# S1P

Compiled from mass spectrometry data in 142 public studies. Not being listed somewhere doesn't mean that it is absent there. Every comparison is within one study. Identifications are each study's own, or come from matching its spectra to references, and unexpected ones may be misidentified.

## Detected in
blood serum (Mus musculus): 32 studies
blood plasma (Homo sapiens): 30 studies
blood serum (Homo sapiens): 24 studies
blood serum (Rattus norvegicus): 14 studies
blood plasma (Mus musculus): 12 studies
liver (Mus musculus): 4 studies
blood serum (Ovis aries): 3 studies
blood serum (Sus scrofa): 3 studies
brain (Mus musculus): 2 studies
blood plasma (Bos taurus): 1 study
MDBK cells (Bos taurus): 1 study
blood serum (Bos taurus): 1 study
blood serum (Felis catus): 1 study
HCCLM3 cells (Homo sapiens): 1 study
colorectal tumor (Homo sapiens): 1 study
platelets (Homo sapiens): 1 study
N/TERT-1 cells (Homo sapiens): 1 study
kidney (Homo sapiens): 1 study
patient-derived xenograft tumor (Homo sapiens with Mus musculus): 1 study
leukocytes (Homo sapiens): 1 study
blood plasma (Homo sapiens with Trypanosoma brucei): 1 study
glioblastoma xenograft (Homo sapiens with Mus musculus): 1 study
colorectum (Homo sapiens): 1 study
anterior insular cortex (Macaca fascicularis): 1 study
parietal cortex (Macaca fascicularis): 1 study
primary visual cortex (Macaca fascicularis): 1 study
medial prefrontal cortex (Mus musculus): 1 study
lung (Mus musculus): 1 study
fetal serum (Mus musculus): 1 study
striatum (Mus musculus): 1 study
blood serum (Mus musculus with Babesia microti): 1 study
longissimus dorsi muscle (Ovis aries): 1 study
blood plasma (Rattus norvegicus): 1 study
brain (Rattus norvegicus): 1 study
liver (Rattus norvegicus): 1 study

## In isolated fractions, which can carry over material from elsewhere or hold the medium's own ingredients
gastric cancer organoids, culture medium (Homo sapiens): 1 study

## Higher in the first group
ovariectomy vs sham operation — blood serum of female Sprague-Dawley rats — 2.8-fold (n=8)
high-fat diet vs normal diet, both with LPS — blood serum of LPS-treated mice — 3-fold (n=6)
postnatal day 56 vs postnatal day 21, vehicle-treated — mid-brain segment including basal ganglia of C57BL/6 mice — 3-fold (n=6)
RIOK1 knockout vs control — human HCCLM3 hepatocellular carcinoma cells — 3.6-fold (n=5)
sodium butyrate (5 g/L, 1 week) vs untreated, both Scgn knockout — medial prefrontal cortex of adult male C57BL/6J mice — 2.2-fold (n=6)

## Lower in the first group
ccRCC tumour vs adjacent normal kidney — surgically resected human kidney tissue from clear cell renal cell carcinoma patients — 66-fold (n=11)